# TG 12:0_14:0_16:1

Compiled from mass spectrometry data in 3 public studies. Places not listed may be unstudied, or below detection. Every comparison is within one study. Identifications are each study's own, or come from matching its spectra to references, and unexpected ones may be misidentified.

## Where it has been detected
* whole adult (Drosophila melanogaster); 1 study
* skin (Mus musculus); 1 study
* milk (Mus musculus); 1 study